## Metabolites in fresh DMEM/F12 culture medium (HILIC LC-MS, positive mode)

This is uninoculated DMEM/F12, a standard mammalian cell culture medium. It served as the baseline for medium that Escherichia coli had grown in. The study was looking for gut bacterial products that suppress adiponectin secretion by fat cells. Metabolites were profiled by hydrophilic-interaction chromatography with positive-ion mass spectrometry.

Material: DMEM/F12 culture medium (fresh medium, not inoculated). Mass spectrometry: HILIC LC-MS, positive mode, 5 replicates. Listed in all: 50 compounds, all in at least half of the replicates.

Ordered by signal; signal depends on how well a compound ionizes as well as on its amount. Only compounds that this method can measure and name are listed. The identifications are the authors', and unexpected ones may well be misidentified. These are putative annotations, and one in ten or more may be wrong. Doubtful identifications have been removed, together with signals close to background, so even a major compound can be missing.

* Adenosine
* Phenylalanine
* Proline
* Isoleucine
* Betaine
* Nicotinamide
* Lysine
* Methionine
* GABA
* Arg-Ala
* Tryptophan
* Thiamine
* Arg-Leu
* Alanine
* Hypoxanthine
* Arg-Ile
* Arginine
* Ala-Leu
* Tyrosine
* Ala-Met
* Guanosine
* Guanine
* Phosphocholine
* Ornithine
* Asparagine
* Arg-Phe
* Arg-Ser
* 4-Methyl-5-thiazoleethanol
* Cyclo(Phe-Pro)
* Ala-Phe
* Asn-Val
* AMP
* Methionine sulfoxide
* Cytidine
* Arg-Lys
* Nicotinic acid
* Arg-Asn
* Cystathionine
* Inosine
* Ala-Pro
* Asn-Gln
* Glutamine
* GMP
* Riboflavin
* Arg-Met
* Ala-Trp
* Cyclo(Gly-Pro)
* Arg-Asp
* N-Acetylputrescine
* Choline

Many listed compounds are medium ingredients: essential and non-essential amino acids, plus the vitamins thiamine, nicotinamide, riboflavin and choline. Adenosine, not a standard DMEM/F12 ingredient, gives by far the strongest signal, and a number of small dipeptides were also detected.